**Ala-Met**

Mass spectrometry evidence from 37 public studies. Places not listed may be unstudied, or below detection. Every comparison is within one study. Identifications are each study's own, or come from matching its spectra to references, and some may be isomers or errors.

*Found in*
  feces (Mus musculus)	6 studies
  feces (Homo sapiens)	2 studies
  colon contents (Mus musculus)	2 studies
  intestinal contents (Acrossocheilus fasciatus)	1 study
  feces (Andrias davidianus)	1 study
  fruiting body (Auricularia heimuer)	1 study
  seed (Chenopodium quinoa)	1 study
  intestine (Ctenopharyngodon idella)	1 study
  cecal contents (Gallus gallus)	1 study
  jejunal contents (Gallus gallus)	1 study
  liver (Homo sapiens)	1 study
  bronchoalveolar lavage fluid (Homo sapiens)	1 study
  AGS cells (Homo sapiens)	1 study
  intestinal contents (Micropterus salmoides)	1 study
  heart left ventricle (Mus musculus)	1 study
  cecal contents (Mus musculus)	1 study
  tumor-associated macrophages (Mus musculus)	1 study
  feces (Mus musculus with Limosilactobacillus fermentum)	1 study
  colonic contents (Mus musculus)	1 study
  liver (Mus musculus)	1 study
  gut contents (Mus musculus)	1 study
  longissimus dorsi muscle (Ovis aries)	1 study
  rhizome (Paris fargesii)	1 study
  rhizome (Paris forrestii)	1 study
  rhizome (Paris polyphylla var. yunnanensis)	1 study
  cecal contents (Rattus norvegicus)	1 study
  colon contents (Sus scrofa)	1 study
  cultured cells (microbial community)	1 study

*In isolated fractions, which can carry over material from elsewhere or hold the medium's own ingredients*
  cell suspension culture, soluble fraction (Arabidopsis thaliana)	1 study
  culture medium (Enterobacter ludwigii)	1 study
  cultured cells, culture medium (Enterococcus faecium)	1 study
  cultured cells, culture medium (Rhizopus microsporus)	1 study
  cultured cells, culture medium (Streptomyces sp. HU2014)	1 study

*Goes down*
  intestinal Muc2 knockout vs wild type, both with cerulein-induced acute pancreatitis [cecal contents of mice]: 2.4× (n=5)
  E. coli-conditioned vs fresh DMEM/F12 medium [DMEM/F12 culture medium]: 14× (n=5)